TG 16:1_18:2_18:3

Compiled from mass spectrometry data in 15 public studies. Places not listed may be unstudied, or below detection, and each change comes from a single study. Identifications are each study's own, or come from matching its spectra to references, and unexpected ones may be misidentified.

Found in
  liver (Mus musculus)	3 studies
  skin (Mus musculus)	2 studies
  wing (Bombyx mori)	1 study
  blood serum (Homo sapiens)	1 study
  skin wound (Mus musculus)	1 study
  blood plasma (Mus musculus)	1 study
  colon (Mus musculus)	1 study
  heart (Mus musculus)	1 study
  liver (Sus scrofa)	1 study
  larva (Tenebrio molitor)	1 study
  larva (Thitarodes xiaojinensis)	1 study
  larva (Thitarodes xiaojinensis with Ophiocordyceps sinensis)	1 study

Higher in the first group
  high-MUFA diet vs low-fat diet, both under cold exposure with calorie restriction, in interscapular brown adipose tissue of mice: 2.6x (n=5)